# Pigments and lipids in sinking particles at 50 m in the North Pacific Subtropical Gyre

Net traps collected sinking particles (marine snow) at 50 m during a decaying phytoplankton bloom in the North Pacific Subtropical Gyre. Lipids were extracted and profiled by reverse-phase LC-MS in alternating positive and negative ion modes, and annotated by mass, retention time and fragmentation. Sinking particles combine phytoplankton cells, detritus, and zooplankton fecal pellets and carcasses, so their lipids and pigments come from many organisms.

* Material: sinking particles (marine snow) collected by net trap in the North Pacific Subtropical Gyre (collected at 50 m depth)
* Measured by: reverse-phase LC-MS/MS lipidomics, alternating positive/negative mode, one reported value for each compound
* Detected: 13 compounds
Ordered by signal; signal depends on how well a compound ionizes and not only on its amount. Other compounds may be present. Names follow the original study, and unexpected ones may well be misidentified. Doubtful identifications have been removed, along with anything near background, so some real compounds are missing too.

* Astaxanthin
* Behenic acid
* Coenzyme Q10
* Coenzyme Q9
* Lignoceric acid
* Arachidic acid
* Pheophytin a
* Tricosanoic acid
* Chlorophyll b
* 19'-Hexanoyloxyfucoxanthin
* 19'-Butanoyloxyfucoxanthin
* Alloxanthin
* Heneicosanoic acid

Astaxanthin ranks highest; it is a carotenoid typical of crustacean zooplankton, which points to a substantial contribution from copepods or their fecal pellets. Pigments from several algal groups are detected: 19'-hexanoyloxy- and 19'-butanoyloxyfucoxanthin (haptophytes and some other algae), alloxanthin (cryptophytes) and chlorophyll b (green algae), alongside pheophytin a, a chlorophyll breakdown product.